# Metabolite differences between Candida albicans atg1Δ and ATG1-complemented strains 72 h into YPD batch culture

An autophagy-deficient Candida albicans strain (atg1Δ/atg1Δ with an empty plasmid) was compared with the same deletion strain complemented with ATG1 on a plasmid. Both were grown in YPD and harvested 72 h after inoculation, well after glucose depletion. ATG1 encodes the kinase that initiates autophagy, the self-digestion pathway that recycles cell material when nutrients run out. Polar metabolites were measured by GC-MS and normalized to dry cell weight.

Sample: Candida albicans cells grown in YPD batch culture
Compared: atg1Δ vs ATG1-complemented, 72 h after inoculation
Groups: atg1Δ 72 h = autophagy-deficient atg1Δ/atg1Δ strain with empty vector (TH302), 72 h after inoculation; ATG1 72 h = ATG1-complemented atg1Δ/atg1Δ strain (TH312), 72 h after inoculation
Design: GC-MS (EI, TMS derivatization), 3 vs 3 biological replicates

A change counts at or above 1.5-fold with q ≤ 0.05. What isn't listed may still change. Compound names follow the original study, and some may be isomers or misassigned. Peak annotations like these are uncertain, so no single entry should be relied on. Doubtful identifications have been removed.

Of 41 compounds compared, 3 were higher and 21 lower in “atg1Δ 72 h” than in “ATG1 72 h”.

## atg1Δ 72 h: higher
Metabolite,Factor,Replicates agreeing,q
Glyceric acid,760-fold,3/3,2e-07
Glutaric acid,3.8-fold,3/3,2e-05
Shikimic acid,1.5-fold,3/3,0.01

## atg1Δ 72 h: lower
Compound,Factor,Replicates agreeing,q
Aconitic acid,3500-fold,3/3,2e-07
5-Aminolevulinic acid,67-fold,3/3,3e-05
Tyrosine,5.8-fold,3/3,3e-05
Ornithine,5.6-fold,3/3,4e-05
Proline,5.4-fold,3/3,2e-05
Threonine,4.5-fold,3/3,5e-06
Isoleucine,4.2-fold,3/3,2e-05
Leucine,4.2-fold,3/3,3e-05
Serine,4.1-fold,3/3,0.0001
Alanine,3.6-fold,3/3,0.0003
Valine,3.1-fold,3/3,3e-05
Glutamic acid,2.9-fold,3/3,4e-05
Asparagine,2.8-fold,3/3,0.003
Malic acid,2.8-fold,3/3,0.007
Glutamine,2.7-fold,3/3,0.005
GABA,2.7-fold,3/3,2e-05
Glycine,2.7-fold,3/3,6e-05
Citric acid or Isocitric acid,2.5-fold,3/3,0.0002
Succinic acid,2.2-fold,3/3,0.04
Lysine,1.9-fold,3/3,3e-05
Aspartic acid,1.6-fold,3/3,0.04

Most measured amino acids, including proline, ornithine, threonine, the branched-chain amino acids, glutamine, glutamate and glycine, are lower in the autophagy-deficient cells, as are the TCA cycle acids citrate, succinate and malate. Aconitic acid was not detected in atg1Δ cells, and glyceric acid was scarcely detected in the complemented cells, so their folds reflect near-absence on one side and not a measured ratio.